## HexCer 40:1;O2

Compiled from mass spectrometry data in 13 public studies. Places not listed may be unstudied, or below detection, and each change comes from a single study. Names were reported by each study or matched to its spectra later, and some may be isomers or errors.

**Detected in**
• liver (Mus musculus)  2 studies
• lung (Canis lupus familiaris)  1 study
• lung (Canis lupus familiaris with Toxocara canis)  1 study
• kidney marrow (Danio rerio)  1 study
• skeletal muscle (Homo sapiens)  1 study
• heart left ventricle (Homo sapiens)  1 study
• blood serum (Homo sapiens)  1 study
• breast milk (Homo sapiens)  1 study
• blood plasma (Homo sapiens)  1 study
• corpus callosum (Homo sapiens)  1 study
• gastrocnemius muscle (Mus musculus)  1 study
• heart (Mus musculus)  1 study
• brown adipose tissue (Mus musculus)  1 study